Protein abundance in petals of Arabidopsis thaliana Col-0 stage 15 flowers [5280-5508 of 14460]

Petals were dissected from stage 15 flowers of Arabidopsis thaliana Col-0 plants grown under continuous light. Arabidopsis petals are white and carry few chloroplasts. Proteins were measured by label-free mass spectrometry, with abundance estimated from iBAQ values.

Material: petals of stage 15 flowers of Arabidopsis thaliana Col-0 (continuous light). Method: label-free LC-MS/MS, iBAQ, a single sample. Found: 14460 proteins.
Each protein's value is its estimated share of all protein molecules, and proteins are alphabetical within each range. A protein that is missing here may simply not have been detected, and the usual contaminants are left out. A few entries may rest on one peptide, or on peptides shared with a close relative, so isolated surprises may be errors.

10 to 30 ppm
Protein ACTIVITY OF BC1 COMPLEX KINASE 8, chloroplastic (ABC1K8); ABC transporter G family member 1 (ABCG1); ABC transporter G family member 18 (ABCG18); Actin-depolymerizing factor 4 (ADF4); Protein AE7 (AE7); Probable acyl-activating enzyme 9 (AEE9); Acetolactate synthase small subunit 2, chloroplastic (AHASS2); PHD finger protein ALFIN-LIKE 2 (AL2); Phospholipid-transporting ATPase 3 (ALA3).
GDP-Man:Man(3)GlcNAc(2)-PP-Dol alpha-1,2-mannosyltransferase (ALG11); Metacaspase-3 (AMC3); C-terminal binding protein AN (AN); Probable membrane metalloprotease ARASP2, chloroplastic (ARASP2); AT-rich interactive domain-containing protein 6 (ARID6); Two-component response regulator ARR1 (ARR1); Aspartate aminotransferase, cytoplasmic isozyme 2 (ASP4); FAM136A-like protein (DUF842) (At1g05730); U2 small nuclear ribonucleoprotein B'' 2 (At1g06960).
Endoplasmic reticulum transmembrane protein (At1g11905); Large ribosomal subunit protein mL46 (At1g14620); Coatomer subunit zeta (At1g15370); Uncharacterized protein (At1g18060); GDSL esterase/lipase At1g23500 (At1g23500); OBP32pep protein, putative (DUF220) (At1g23670); Eukaryotic aspartyl protease family protein (At1g25510); AT1G25570; Calcyclin-binding protein (At1g30070).
Probable polyamine transporter At1g31830 (At1g31830); Uncharacterized protein (At1g33810); AT1G36390; BOS complex subunit TMEM147 (At1g47640); Protein kinase superfamily protein (At1g48210); At1g54500/F20D21_31 (At1g54500); Putative transferase At1g60990, chloroplastic (At1g60990); Disease resistance protein (TIR class) (At1g61100); PLAC8 family protein (At1g63830).
AT1G67580; GDT1-like protein 5 (At1g68650); At1g73390 (At1g73390); Probable methyltransferase PMT10 (At1g77260); Aspartic proteinase Asp1 (At1g77480); At1g77550 (At1g77550); Alpha-1,3/1,6-mannosyltransferase ALG2 (At1g78800); RAD3-like DNA-binding helicase protein (At1g79890); Probable methyltransferase PMT5 (At2g03480).
Protein MAIN-LIKE 2 (At2g04865); Pre-mRNA-splicing factor SYF2 (At2g16860); Probable glucose-1-phosphate adenylyltransferase large subunit, chloroplastic (At2g21590); Zinc finger FYVE domain protein (At2g25730); LRR repeats and ubiquitin-like domain-containing protein At2g30105 (At2g30105); Uncharacterized protein (At2g31130); Subtilisin-like protease (At2g33585); Translin family protein (At2g37020); Thioredoxin-like protein AAED1, chloroplastic (At2g37240).
Nucleotide-diphospho-sugar transferases superfamily protein (At2g39630); Probable methyltransferase PMT23 (At2g40280); Expressed protein (At2g42770); Ecotropic viral integration site protein (At2g44360); Alcohol dehydrogenase transcription factor Myb/SANT-like family protein (At2g44730); Expressed protein (At2g44870); 2'-phosphotransferase (At2g45330); (thale cress) hypothetical protein (At3g03570); Diphthine--ammonia ligase (At3g04480).
At3g05070 (At3g05070); At3g05625 (At3g05625); AT3G07750; Polygalacturonase (At3g07820); (thale cress) hypothetical protein (At3g09580); AT3G11450; Alpha/beta-Hydrolases superfamily protein (At3g11620); Calcium load-activated calcium channel (At3g12030); Uncharacterized protein At3g13224 (At3g13224).
At3g13800 (At3g13800); DAC (At3g17930); Calcineurin b subunit (Protein phosphatase 2b regulatory subunit)-like protein (At3g18430); (thale cress) hypothetical protein (At3g20680); Cyclopropane-fatty-acyl-phospholipid synthase (At3g23470); AT3G23570; SLH domain protein (At3g25680); AT3G26780; Protein arginine methyltransferase NDUFAF7 (At3g28700).
Acetyl-CoA:benzylalcohol acetyltranferase-like protein (At3g30280); Pulmonary surfactant-associated protein B (At3g51730); AT3G55190; AT3G56750; 3-hydroxyisobutyryl-CoA hydrolase-like protein 1, mitochondrial (At3g60510); (thale cress) hypothetical protein (At3g62810); AT4G02120; WAT1-related protein At4g08290 (At4g08290); Probable choline kinase 3 (At4g09760).
AT4G14000; Uncharacterized protein At4g14200 (At4g14200); Adenylyl cyclase (At4g15640); YbaK/aminoacyl-tRNA synthetase-associated domain-containing protein (At4g16510); Probable carboxylesterase SOBER1-like (At4g22300); PHD finger protein-like protein (At4g23860); 1-acylglycerol-3-phosphate O-acyltransferase (At4g24160); Dihydrofolate reductase (At4g24380); Rhodanese-like domain-containing protein 14, chloroplastic (At4g27700).
Transmembrane protein (At4g32680); Uncharacterized protein (At4g33120); Metallo-beta-lactamase family protein (At4g33540); DUF4057 domain-containing protein (At4g39860); ARM repeat superfamily protein (At5g06120); (thale cress) hypothetical protein (At5g10830); Alpha/beta-Hydrolases superfamily protein (At5g18630); tRNA (guanine-N(7)-)-methyltransferase (At5g24840); Branched-chain-amino-acid aminotransferase-like protein 2 (At5g27410).
AT5G38600; Thaumatin-like protein (At5g40020); Probably inactive leucine-rich repeat receptor-like protein kinase At5g48380 (At5g48380); LOW PSII ACCUMULATION protein (DUF1995) (At5g48790); Short-chain dehydrogenase/reductase (At5g51030); DUF676 domain-containing protein (At5g51180); Zinc protease PQQL-like (At5g56730); U4/U6.U5 small nuclear ribonucleoprotein 27kDa protein domain-containing protein (At5g57370); Senescence regulator (At5g60680).
WD repeat domain-containing protein 83 (At5g64730); Autophagy-related protein 8e (ATG8E); Beta carbonic anhydrase 6, mitochondrial (BCA6); BRCC36A; Protein BRASSINOSTEROID INSENSITIVE 1 (BRI1); Chlorophyll synthase, chloroplastic (CHLG); CLP protease regulatory subunit CLPX1, mitochondrial (CLPX1); Dephospho-CoA kinase (COAE); Calcium-dependent protein kinase 12 (CPK12).
Beta-fructofuranosidase, insoluble isoenzyme CWINV1 (CWINV1); Peptidyl-prolyl cis-trans isomerase CYP23 (CYP23); Cytochrome P450 71B6 (CYP71B6); Cytochrome P450 86A8 (CYP86A8); AP-3 complex subunit delta (DELTA-ADR); Dolichol-phosphate mannosyltransferase subunit 1 (DPMS1); Divinyl chlorophyllide a 8-vinyl-reductase, chloroplastic (DVR); Protein ENHANCED DISEASE RESISTANCE 2 (EDR2); Electron transfer flavoprotein-ubiquinone oxidoreductase, mitochondrial (ETFQO).
Ferredoxin C 1, chloroplastic (FDC1); Peptidyl-prolyl cis-trans isomerase FKBP13, chloroplastic (FKBP13); Fasciclin-like arabinogalactan protein 13 (FLA13); Flavin-containing monooxygenase FMO GS-OX4 (FMOGS-OX4); ATP-dependent zinc metalloprotease FTSH 12, chloroplastic (FTSH12); ATP-dependent zinc metalloprotease FTSH 9, chloroplastic (FTSH9); Probable inactive ATP-dependent zinc metalloprotease FTSHI 2, chloroplastic (FTSHI2); Probable inactive ATP-dependent zinc metalloprotease FTSHI 5, chloroplastic (FTSHI5); Putative fucosyltransferase-like protein (FUT12).
Probable galacturonosyltransferase 10 (GAUT10); Gamma-tubulin complex component 2 (GCP2); Glycosylinositol phosphorylceramide mannosyl transferase 1 (GMT1); Glutathione S-transferase L2, chloroplastic (GSTL2); Glutathione S-transferase U7 (GSTU7); Protein phosphatase 2C 16 (HAB1); Elongator complex protein 3 (HAG3); Probable cadmium/zinc-transporting ATPase HMA1, chloroplastic (HMA1); Glyoxylate/hydroxypyruvate reductase HPR3 (HPR3).
Shikimate O-hydroxycinnamoyltransferase (HST); Translation initiation factor IF3-4, chloroplastic (IF3-4); Type IV inositol polyphosphate 5-phosphatase 3 (IP5P3); Probable glutamate carboxypeptidase LAMP1 (LAMP1); Long chain base biosynthesis protein 2a (LCB2a); DNA ligase 1 (LIG1); [Fructose-bisphosphate aldolase]-lysine N-methyltransferase, chloroplastic (LSMT-L); Thiol-disulfide oxidoreductase LTO1 (LTO1); F-box protein MAX2 (MAX2).
Methyl-CpG-binding domain-containing protein 1 (MBD1); Mechanosensitive ion channel protein 6 (MSL6); 5'-methylthioadenosine/S-adenosylhomocysteine nucleosidase (MTN2); UDP-N-acetylmuramoyl-L-alanyl-D-glutamate--2,6-diaminopimelate ligase MurE homolog, chloroplastic (MURE); N-terminal acetyltransferase B complex auxiliary subunit NAA25 (NAA25); RNA-binding NOB1-like protein (NOB1); Metal transporter Nramp3 (NRAMP3); Nudix hydrolase 23, chloroplastic (NUDT23); Nuclear pore complex protein NUP160 (NUP160).
Nuclear pore complex protein NUP54 (NUP54); Probable prolyl 4-hydroxylase 7 (P4H7); Protein PECTIC ARABINOGALACTAN SYNTHESIS-RELATED (PAGR); Chloroplast processing peptidase (PLSP1); Probable pectinesterase/pectinesterase inhibitor 16 (PME16); Probable pectinesterase/pectinesterase inhibitor 46 (PME46); Probable pectinesterase/pectinesterase inhibitor 6 (PME6); Soluble inorganic pyrophosphatase 4 (PPA4); PRA1 family protein F2 (PRA1F2).
Protein PLASTID TRANSCRIPTIONALLY ACTIVE 12, chloroplastic (PTAC12); U-box domain-containing protein 43 (PUB43); Formyltetrahydrofolate deformylase 1, mitochondrial (PURU1); Plant UBX domain-containing protein 13 (PUX13); Plant UBX domain-containing protein 2 (PUX2); RNA-binding KH domain-containing protein RCF3 (RCF3); Replication factor C subunit 1 (RFC1); DEAD-box ATP-dependent RNA helicase 24 (RH24); 26S proteasome non-ATPase regulatory subunit 7 homolog B (RPN8B).
26S proteasome regulatory subunit S10B homolog B (RPT4B); Exosome complex component RRP4 homolog (RRP4); Zinc finger A20 and AN1 domain-containing stress-associated protein 1 (SAP1); Sister-chromatid cohesion protein 3 (SCC3); Defensin-like protein 226 (SCRL2); Probable inactive shikimate kinase like 2, chloroplastic (SKL2); sks17; Suppressor of mec-8 and unc-52 protein homolog 2 (SMU2); Cytosolic sulfotransferase 15 (SOT15).
Squamosa promoter-binding-like protein 3 (SPL3); Signal peptide peptidase-like 2 (SPPL2); Transcription factor SRM1 (SRM1); Signal recognition particle 14 kDa protein (SRP14); Starch synthase 2, chloroplastic/amyloplastic (SS2); Sucrose transport protein SUC4 (SUC4); Probable sulfate transporter 3.5 (SULTR3;5); SWI/SNF complex subunit SWI3B (SWI3B); Syntaxin-52 (SYP52).
Thylakoid ADP,ATP carrier protein, chloroplastic (TAAC); Protein trichome birefringence-like 40 (TBL40); Protein trichome birefringence-like 45 (TBL45); Transcription factor TCP8 (TCP8); Tobamovirus multiplication protein 1 (TOM1); Probable serine/threonine-protein phosphatase 2A regulatory subunit B'' subunit TON2 (TON2); Serine/threonine-protein phosphatase PP1 isozyme 3 (TOPP3); Serine/threonine-protein kinase TOR (TOR); Probable alpha,alpha-trehalose-phosphate synthase [UDP-forming] 11 (TPS11).
TRM82; Uric acid degradation bifunctional protein TTL (TTL); UDP-glycosyltransferase TURAN (TUN); Ubiquitin-conjugating enzyme E2 3 (UBC3); Ubiquitin-conjugating enzyme E2 5 (UBC5); Ubiquitin-conjugating enzyme E2 variant 1A (UEV1A); UTP:RNA uridylyltransferase 1 (URT1); E3 ubiquitin-protein ligase WAVH1 (WAVH1); Probable WRKY transcription factor 4 (WRKY4).
Myosin-5 (XI-1); 5'-3' exoribonuclease 4 (XRN4); Thioredoxin-like protein YLS8 (YLS8); 15-cis-zeta-carotene isomerase, chloroplastic (Z-ISO).